**Glycocholic acid**

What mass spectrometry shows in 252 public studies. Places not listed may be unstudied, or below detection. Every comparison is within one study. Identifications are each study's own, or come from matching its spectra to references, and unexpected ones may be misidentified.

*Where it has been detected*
* blood plasma (Homo sapiens)	50 studies
* blood serum (Homo sapiens)	40 studies
* feces (Homo sapiens)	37 studies
* liver (Mus musculus)	18 studies
* blood serum (Rattus norvegicus)	14 studies
* urine (Homo sapiens)	11 studies
* blood serum (Mus musculus)	9 studies
* feces (Mus musculus)	8 studies
* blood serum (Bos taurus)	6 studies
* cecal contents (Mus musculus)	6 studies
* blood plasma (Bos taurus)	5 studies
* blood serum (Sus scrofa)	4 studies
* feces (Bos taurus)	3 studies
* feces (Rattus norvegicus)	3 studies
* liver (Rattus norvegicus)	3 studies
* jejunal contents (Sus scrofa)	3 studies
* blood serum (Capra hircus)	2 studies
* meconium (Homo sapiens)	2 studies
* liver (Homo sapiens)	2 studies
* blood plasma (Mus musculus)	2 studies
* blood serum (Ovis aries)	2 studies
* cecal contents (Rattus norvegicus)	2 studies
* blood plasma (Sus scrofa)	2 studies
* whole body (Anopheles coluzzii with Plasmodium falciparum)	1 study
* liver (Bos grunniens)	1 study
* jejunum (Bos grunniens)	1 study
* jejunum (Bos grunniens with Escherichia coli)	1 study
* jejunum (Bos grunniens with Escherichia coli with Pediococcus pentosaceus)	1 study
* liver (Bos taurus)	1 study
* jejunal contents (Bos taurus)	1 study
* rectal contents (Bos taurus)	1 study
* milk (Bos taurus)	1 study
* blood plasma (Capra hircus)	1 study
* rectal contents (Capra hircus)	1 study
* feces (Cervus elaphus)	1 study
* umbilical cord blood (Homo sapiens)	1 study
* colorectal tumor (Homo sapiens)	1 study
* carotid atherosclerotic plaque (Homo sapiens)	1 study
* colostrum (Homo sapiens)	1 study
* blood (Homo sapiens)	1 study
* dried blood spot (Homo sapiens)	1 study
* diabetic foot ulcer (Homo sapiens with Staphylococcus aureus)	1 study
* left atrial appendage (Homo sapiens)	1 study
* platelets (Homo sapiens)	1 study
* skin (Homo sapiens)	1 study
* blood plasma (Homo sapiens with Trypanosoma brucei)	1 study
* pancreas (Homo sapiens)	1 study
* colon (Macaca fascicularis)	1 study
* colon contents (Mus musculus)	1 study
* feces (Mus musculus with Limosilactobacillus fermentum)	1 study
* feces (Mus musculus with Saccharomyces boulardii)	1 study
* intestine (Mus musculus)	1 study
* intestinal contents (Mus musculus)	1 study
* intestinal contents (Mus musculus with Escherichia coli)	1 study
* blood plasma (Ovis aries)	1 study
* colonic contents (Ovis aries)	1 study
* feces (Ovis aries)	1 study
* colon (Rattus norvegicus)	1 study
* intestinal contents (Rattus norvegicus)	1 study
* blood plasma (Rattus norvegicus)	1 study
* cecal content (Sus scrofa)	1 study
* cervix (Sus scrofa)	1 study
* colon contents (Sus scrofa)	1 study
* jejunum (Sus scrofa)	1 study
* feces (Sus scrofa)	1 study
* liver (Sus scrofa)	1 study
* ileum (Sus scrofa)	1 study

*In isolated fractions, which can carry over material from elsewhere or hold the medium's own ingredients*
* duodenum, mucus (Camelus bactrianus)	1 study

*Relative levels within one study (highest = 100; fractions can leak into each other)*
* Camelus bactrianus: duodenum mucus 100, ileum mucus 1, jejunum mucus 1

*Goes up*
* hepatocellular carcinoma vs healthy donors [human blood plasma]: 9.9x (n=35)
* benign hepatic lesions vs healthy donors [human blood plasma]: 3x (n=35)
* hepatocellular carcinoma vs benign hepatic lesions [human blood plasma]: 2.6x (n=68)
* transplant recipients without GvHD (day 90) vs healthy sibling donors [EDTA blood plasma of adults]: 4x (n=31)
* transplant recipients at acute GvHD onset vs healthy sibling donors [EDTA blood plasma of adults]: 12x (n=12)
* transplant recipients at acute GVHD onset vs healthy sibling donors [human EDTA blood plasma from adults in HLA-identical sibling stem cell transplant pairs]: 2.3x (n=26)
* total flavonoids of Rhizoma Drynariae (67.5 mg/kg/d) vs untreated, both ovariectomized [blood serum of female Sprague-Dawley rats]: 8.3x (n=8)
* carbapenem-resistant K. pneumoniae sepsis vs culture-negative sepsis [serum of adult sepsis patients]: 4.1x (n=15)
* chronic kidney disease vs healthy [human serum]: 6.3x (n=9)
* lactating cows vs heifers, both under normal conditions [blood serum of Holstein dairy cattle]: 2.4x (n=6)
* liver cirrhosis vs healthy [human blood serum]: 39x (n=26)
* intestinal Muc2 knockout vs wild type, both with cerulein-induced acute pancreatitis [cecal contents of mice]: 2.9x (n=5)
* DSS-induced colitis vs normal control [cecal contents of female C57BL/6N mice]: 590x (n=6)
* calorie restriction vs chow diet ad libitum (12 weeks) [cecal contents of male C57BL/6J mice]: 1.8x (n=6)
* oncolytic VSVΔ51 injection vs PBS [feces of female mice]: 8.3x (n=4)
* NAFLD-inducing high-fat diet vs normal diet [feces of mice]: 5.3x (n=6)
* wild vs captive red deer [feces of Gansu red deer (Cervus elaphus kansuensis)]: 33x (n=6)
* inflammatory bowel disease vs healthy controls [human feces]: 24x (n=43)
* calorie restriction vs chow diet ad libitum (12 weeks) [liver of male C57BL/6J mice]: 2.3x (n=8)

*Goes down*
* spontaneously hypertensive rats vs Wistar-Kyoto rats [blood plasma of 40-week-old rats]: 2.3x (n=6)
* fatal vs asymptomatic COVID-19 [serum of adult COVID-19 patients without major comorbidities]: 1.8x (n=16)
* Lactobacillus xujianguonis HT111-2 vs no treatment, both with DSS colitis [cecal contents of female C57BL/6N mice]: 1400x (n=6)
* Lactobacillus xujianguonis 06-2 vs no treatment, both with DSS colitis [cecal contents of female C57BL/6N mice]: 200x (n=6)
* prior calorie restriction vs prior chow diet, both followed by 4 weeks of high-fat diet [cecal contents of male C57BL/6J mice]: 4.4x (n=8)
* cholestatic jaundice vs healthy [feces of human infants]: 17x (n=16)
* cholestatic jaundice vs impaired hepatic function [feces of human infants]: 12x (n=25)
* ANIT-induced cholestasis vs vehicle control [feces of male Sprague-Dawley rats]: 36x (n=6)
* oral L. vaginalis strain 244 vs PEDV infection alone [jejunal contents of neonatal piglets]: 39x (n=3)
* high-fat high-sucrose diet vs low-fat low-sucrose diet [liver of C57BL/6 mice]: 1.6x (n=8)

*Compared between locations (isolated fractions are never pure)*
* ileal vs duodenal Peyer's patches [Camelus bactrianus mucus]: 73x lower (n=6)
* jejunal vs duodenal Peyer's patches [Camelus bactrianus mucus]: 96x lower (n=6)